Title: Polar metabolites detected by negative-mode LC-MS/MS in plasma of CD-1 mice with and without viper envenoming

Plasma was collected from CD-1 mice at several times from 1 to 24 hours after intramuscular injection of Bothrops asper or Daboia russelii venom, and from mice given no venom. Blood was drawn into sodium citrate as the anticoagulant. Polar metabolites were extracted with methanol and water and identified by reversed-phase LC-MS/MS in negative ion mode. The list pools names from all groups.

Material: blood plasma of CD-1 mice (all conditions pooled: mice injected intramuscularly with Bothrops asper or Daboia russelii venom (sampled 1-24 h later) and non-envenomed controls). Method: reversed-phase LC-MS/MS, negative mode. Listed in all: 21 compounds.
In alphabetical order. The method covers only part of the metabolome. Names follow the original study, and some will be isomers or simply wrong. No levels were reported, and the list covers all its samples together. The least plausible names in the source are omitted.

- 2-Hydroxybutyric acid
- 2-Oxoglutaric acid
- 4-Hydroxyphenyllactic acid
- Acetylglycine
- Allantoin
- Azelaic acid
- cis-Aconitic acid
- Citrulline
- Glucose
- Glyceric acid
- Indoxyl sulfate
- Inosine
- Isobutyrylglycine
- Isocitric acid
- Malic acid
- Phenol sulfate
- Phosphate
- Suberic acid
- Succinic acid
- Threonic acid
- Uridine

Several tricarboxylic acid cycle intermediates appear, including 2-oxoglutarate, cis-aconitate, isocitrate, succinate and malate. Indoxyl sulfate and phenol sulfate are host conjugates of compounds made by gut bacteria. Because citrate was added as the anticoagulant, measurements of citrate-related acids in this plasma need caution.